**Dihydroxyacetone phosphate**

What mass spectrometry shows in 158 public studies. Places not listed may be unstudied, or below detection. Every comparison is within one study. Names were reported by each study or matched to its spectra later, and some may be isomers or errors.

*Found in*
* liver (Mus musculus)	9 studies
* heart (Mus musculus)	4 studies
* cultured cells (Escherichia coli)	3 studies
* gastrocnemius muscle (Mus musculus)	3 studies
* bone marrow-derived macrophages (Mus musculus)	3 studies
* cultured cells (Salmonella enterica)	3 studies
* cultured cells (Chlamydomonas reinhardtii)	2 studies
* breast milk (Homo sapiens)	2 studies
* THP-1 cells (Homo sapiens)	2 studies
* placenta (Mus musculus)	2 studies
* RAW264.7 cells (Mus musculus)	2 studies
* blood serum (Mus musculus)	2 studies
* cerebral cortex (Mus musculus)	2 studies
* quadriceps muscle (Mus musculus)	2 studies
* brain (Mus musculus)	2 studies
* liver (Rattus norvegicus)	2 studies
* cultured cells (Saccharomyces cerevisiae)	2 studies
* leaf (Avena sativa)	1 study
* taproot (Beta vulgaris)	1 study
* hemolymph (Bombus terrestris)	1 study
* whole organism (Bombyx mori)	1 study
* milk (Bos grunniens)	1 study
* milk (Bos taurus)	1 study
* milk (Bubalus bubalis)	1 study
* L4/young adult (Caenorhabditis elegans)	1 study
* leaf (Camelina sativa)	1 study
* milk (Camelus bactrianus)	1 study
* cultured cells (Candida albicans)	1 study
* milk (Capra hircus)	1 study
* cultured cells (Chromochloris zofingiensis)	1 study
* sperm (Crassostrea gigas)	1 study
* oocytes (Crassostrea gigas)	1 study
* larva (Danio rerio)	1 study
* hemolymph (Drosophila melanogaster)	1 study
* head (Drosophila melanogaster)	1 study
* brain (Eleutheronema tetradactylum)	1 study
* cultured cells (Enterococcus faecalis)	1 study
* milk (Equus asinus)	1 study
* milk (Equus caballus)	1 study
* mycelium (Fusarium oxysporum)	1 study
* cecum (Gallus gallus)	1 study
* cultured cells (Gephyrocapsa oceanica)	1 study
* trophozoites (Giardia duodenalis)	1 study
* trophozoites (Giardia duodenalis with Giardia lamblia virus)	1 study
* leaf (Ginkgo biloba)	1 study
* cultured cells (Hannaella zeae)	1 study
* cultured cells (Heterosigma akashiwo)	1 study
* HEK293 cells (Homo sapiens)	1 study
* iPSC-derived cardiomyocytes (Homo sapiens)	1 study
* HL-60 cells (Homo sapiens)	1 study
* HCCLM3 cells (Homo sapiens)	1 study
* carotid atherosclerotic plaque (Homo sapiens)	1 study
* vaginal secretion (Homo sapiens)	1 study
* H1792 cells (Homo sapiens)	1 study
* colostrum (Homo sapiens)	1 study
* U2OS cells (Homo sapiens)	1 study
* diabetic foot ulcer (Homo sapiens with Staphylococcus aureus)	1 study
* THLE-2 cells (Homo sapiens)	1 study
* left atrial appendage (Homo sapiens)	1 study
* monocytes (Homo sapiens)	1 study
* nasal mucosa (Homo sapiens)	1 study
* pluripotent stem cells (Homo sapiens)	1 study
* definitive endoderm (Homo sapiens)	1 study
* A2780/DDP cells (Homo sapiens)	1 study
* bronchial epithelial lining fluid (Homo sapiens)	1 study
* sputum (Homo sapiens)	1 study
* Ramos cells (Homo sapiens)	1 study
* saliva (Homo sapiens)	1 study
* B cells (Homo sapiens)	1 study
* B cells (Homo sapiens with Human gammaherpesvirus 4)	1 study
* ciPTEC cells (Homo sapiens)	1 study
* skin (Homo sapiens)	1 study
* HEK293T cells (Homo sapiens)	1 study
* patient-derived xenograft tumor (Homo sapiens with Mus musculus)	1 study
* breast tumor (Homo sapiens)	1 study
* leukocytes (Homo sapiens)	1 study
* embryonic stem cells (Homo sapiens)	1 study
* MIA PaCa-2 cells (Homo sapiens)	1 study
* SCC13 cells (Homo sapiens)	1 study
* MCF-7 cells (Homo sapiens)	1 study
* ciPTEC-14.4 cells (Homo sapiens)	1 study
* activated T cells (Homo sapiens)	1 study
* milk (Homo sapiens)	1 study
* small cell lung cancer cells (Homo sapiens)	1 study
* Lu-139 xenograft tumor (Homo sapiens with Mus musculus)	1 study
* xenograft tumor (Homo sapiens with Mus musculus)	1 study
* glioblastoma xenograft (Homo sapiens with Mus musculus)	1 study
* MDA-MB-231 cells (Homo sapiens)	1 study
* ascending aorta (Homo sapiens)	1 study
* OVCAR-8 cells (Homo sapiens)	1 study
* 786-O cells (Homo sapiens)	1 study
* blood serum (Homo sapiens)	1 study
* pancreas (Homo sapiens)	1 study
* Panc 10.05 cells (Homo sapiens)	1 study
* HepG2 cells (Homo sapiens)	1 study
* ISE6 cells (Ixodes scapularis)	1 study
* ISE6 cells (Ixodes scapularis with Anaplasma phagocytophilum)	1 study
* ISE6 cells (Ixodes scapularis with Borrelia burgdorferi)	1 study
* ISE6 cells (Ixodes scapularis with Rickettsia buchneri)	1 study
* cultured cells (Klebsiella pneumoniae)	1 study
* cultured cells (Komagataella phaffii)	1 study
* promastigotes (Leishmania donovani)	1 study
* bud (Lycium barbarum)	1 study
* anterior insular cortex (Macaca fascicularis)	1 study
* parietal cortex (Macaca fascicularis)	1 study
* primary visual cortex (Macaca fascicularis)	1 study
* glioblastoma (Mus musculus)	1 study
* bone marrow-derived dendritic cells (Mus musculus)	1 study
* colon (Mus musculus)	1 study
* BV-2 cells (Mus musculus)	1 study
* 4T1 tumor (Mus musculus)	1 study
* kidney (Mus musculus)	1 study
* MSIE cells (Mus musculus)	1 study
* feces (Mus musculus)	1 study
* lung (Mus musculus)	1 study
* liver tumor (Mus musculus)	1 study
* skeletal muscle (Mus musculus)	1 study
* embryonic stem cells (Mus musculus)	1 study
* prostate (Mus musculus)	1 study
* fetal serum (Mus musculus)	1 study
* embryonic fibroblasts (Mus musculus)	1 study
* induced renal tubular epithelial cells (Mus musculus)	1 study
* mIMCD-3 cells (Mus musculus)	1 study
* peritoneal macrophages (Mus musculus)	1 study
* striatum (Mus musculus)	1 study
* bone marrow stromal cells (Mus musculus)	1 study
* cultured cells (Nostoc sp.)	1 study
* seedling (Oryza sativa)	1 study
* longissimus dorsi muscle (Ovis aries)	1 study
* milk (Ovis aries)	1 study
* rhizome (Paris polyphylla)	1 study
* mycelium (Penicillium italicum)	1 study
* cultured cells (Prochlorococcus marinus)	1 study
* cultured cells (Pseudomonas aeruginosa)	1 study
* colon (Rattus norvegicus)	1 study
* kidney (Rattus norvegicus)	1 study
* INS-1 cells (Rattus norvegicus)	1 study
* NRK-49F cells (Rattus norvegicus)	1 study
* leaf (Solanum habrochaites)	1 study
* glandular trichome (Solanum habrochaites)	1 study
* leaf (Solanum lycopersicum)	1 study
* glandular trichome (Solanum lycopersicum)	1 study
* leaf (Solanum tuberosum)	1 study
* biofilm (Staphylococcus aureus)	1 study
* cultured cells (Staphylococcus aureus)	1 study
* biofilm (Streptococcus mutans)	1 study
* cultured cells (Streptococcus pneumoniae)	1 study
* cultured cells (Streptococcus pyogenes)	1 study
* cultured cells (Streptomyces virginiae)	1 study
* embryo (Strongylocentrotus purpuratus)	1 study
* biceps femoris muscle (Sus scrofa)	1 study
* longissimus dorsi muscle (Sus scrofa)	1 study
* heart (Sus scrofa)	1 study
* milk (Sus scrofa)	1 study
* IPEC-J2 cells (Sus scrofa)	1 study
* IPEC-J2 cells (Sus scrofa with Porcine epidemic diarrhea virus)	1 study
* IPEC-J2 cells (Sus scrofa with Rotavirus A)	1 study
* IPEC-J2 cells (Sus scrofa with Rotavirus A with Porcine epidemic diarrhea virus)	1 study
* cultured cells (Synechococcus sp.)	1 study
* leaf (Zea mays)	1 study
* hot spring microbial mat (microbial community)	1 study
* supragingival dental plaque (microbial community with Homo sapiens)	1 study

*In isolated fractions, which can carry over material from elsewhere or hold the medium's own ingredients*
* cultured cells, culture medium (Enterococcus faecium)	1 study
* Ect1/E6E7 cells, culture medium (Homo sapiens with Lactobacillus crispatus)	1 study
* End1/E6E7 cells, culture medium (Homo sapiens with Lactobacillus crispatus)	1 study
* VK2/E6E7 cells, culture medium (Homo sapiens with Lactobacillus crispatus)	1 study
* HepaRG cells, culture medium (Homo sapiens)	1 study
* cultured cells, culture medium (Lacticaseibacillus rhamnosus)	1 study
* cultured cells, culture medium (Lactobacillus crispatus)	1 study
* seawater, dissolved metabolites (Plexaura homomalla)	1 study
* seawater, dissolved metabolites (Porites astreoides)	1 study
* seawater, dissolved metabolites (Pseudodiploria strigosa)	1 study

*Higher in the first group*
* serum of Sprague-Dawley rats | podophyllotoxin (20 mg/kg/day) vs control | 2.6x (n=7)
* brain tissue (cortex, hippocampus and thalamus) of male C57BL/6J mice | stroke ipsilateral vs sham, 8 weeks | 2.6x (n=6)
* Salmonella enterica serovar Typhimurium 14028s wild-type cells | 4 g/L mannitol vs 4 g/L glucose as carbon source | 2.4x (n=4)
* enterotoxigenic Escherichia coli (ETEC) cells grown 18 h in LB medium | phage-resistant mutant WRP vs wild type | 1.7x (n=6)
* Chlamydomonas reinhardtii cells | vip1-1 mutant vs wild type, normal light | 1.8x (n=4)
* Chlamydomonas reinhardtii cells | vip1-1 mutant vs wild type, both under high light | 2.9x (n=4)
* Streptococcus pneumoniae D39 cells grown in chemically defined medium | manganese stress vs untreated | 3.3x (n=6)
* subcutaneous xenograft tumors of human Lu-139 small cell lung cancer cells in NOG mice | niacin-free diet vs normal diet, both with GNE-617 | 21x (n=4)
* subcutaneous xenograft tumors of human Lu-139 small cell lung cancer cells in NOG mice | GNE-617 vs untreated, both on niacin-free diet | 29x (n=4)
* resected lung tissue from patients with early-stage lung adenocarcinoma | early-stage lung adenocarcinoma tumour vs paired normal adjacent tissue | 3.4x (n=65)
* rat NRK-49F kidney interstitial fibroblast cells | TGFβ1 (10 ng/mL, 24 h) vs vehicle, both with control siRNA | 5.7x (n=3)
* pancreatic tissue from patients with pancreatic ductal adenocarcinoma | PDAC tumor vs non-tumor pancreatic tissue | 2.1x (n=33)
* skin biopsies from the lower leg of older human adults | acute wound edge day 1 vs unwounded skin | 2.4x (n=13)
* skin biopsies from the lower leg of older human adults | acute wound edge day 7 vs unwounded skin | 2.1x (n=13)
* skin biopsies from the lower leg of older human adults | chronic venous ulcer edge vs unwounded skin | 2.5x (n=9)
* human small cell lung cancer cell lines (87-5, NCI-H209, Lu-139, MS-1) | NAMPT inhibitor FK866 (48 h) vs untreated | 36x (n=4)
* Lu-139 small cell lung carcinoma xenograft tumours grown subcutaneously in NOG mice | GNE-617 (collected day 4) vs no inhibitor, both on niacin-free diet | 1.9x (n=5)
* Lu-139 small cell lung carcinoma xenograft tumours grown subcutaneously in NOG mice | GNE-617 (collected day 5) vs no inhibitor, both on niacin-free diet | 5.9x (n=5)
* Lu-139 small cell lung carcinoma xenograft tumours grown subcutaneously in NOG mice | GNE-617 (collected day 7) vs no inhibitor, both on niacin-free diet | 13x (n=5)

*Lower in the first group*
* human ciPTEC-14.4 conditionally immortalized proximal tubule epithelial cells | antimycin A plus 2-deoxy-D-glucose (24 h, normoxia) vs serum-free vehicle | 22x (n=3)
* Chlamydomonas reinhardtii cells | 14-day nutrient starvation vs 24 h growth, wild type | 1.9x (n=5)
* Chlamydomonas reinhardtii cells | 14-day nutrient starvation vs 24 h growth, vip1-1 mutant | 5.8x (n=5)
* Chlamydomonas reinhardtii cells | high light vs normal light, wild type | 1.7x (n=4)
* cells of Streptococcus pyogenes strain PS006 (M28) | pooled human serum vs RPMI 1640 medium | 1.9x (n=6)
* Streptococcus pneumoniae D39 cells grown in chemically defined medium | spxB mutant vs wild type | 7.3x (n=6)
* Streptococcus pneumoniae D39 cells grown in chemically defined medium | lctO mutant vs wild type | 3.5x (n=6)
* Streptococcus pneumoniae D39 cells grown in chemically defined medium | spxB lctO double mutant vs wild type | 5.3x (n=6)
* Escherichia coli K-12 cells grown in shake flasks | stationary phase (3 d) vs exponential phase, on glucose | 1.6x (n=3)
* definitive endoderm cells differentiated from human pluripotent stem cells vs human pluripotent stem cells | definitive endoderm vs pluripotent stem cells, wild type | 3x (n=8)
* embryos of developing Juglans mandshurica fruit | 50 vs 30 days after pollination | 11x (n=3)
* embryos of developing Juglans mandshurica fruit | 70 vs 30 days after pollination | quantified only in embryo S1 (n=3)
* embryos of developing Juglans mandshurica fruit | 90 vs 30 days after pollination | quantified only in embryo S1 (n=3)
* human erythroblasts differentiated in culture from cord blood CD34+ cells | 0.2 µM DZNep (4 days) vs DMSO | 1.6x (n=3)
* immortalized mouse small intestinal epithelial (MSIE) cells | 2 mM butyrate (2 days) vs untreated | 1.9x (n=4)
* whole 11-day-old Arabidopsis thaliana Col-0 seedlings grown on agar plates | water deficit (2 h air desiccation) vs unstressed control | 13x (n=3)

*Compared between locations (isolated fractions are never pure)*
* brain tissue (cortex, hippocampus and thalamus) of male C57BL/6J mice | ipsilateral vs contralateral hemisphere, 8 weeks after stroke | 2.9x higher (n=6)
* Solanum habrochaites | glandular trichomes vs leaves, S. habrochaites LA1777 | 3.8x lower (n=3)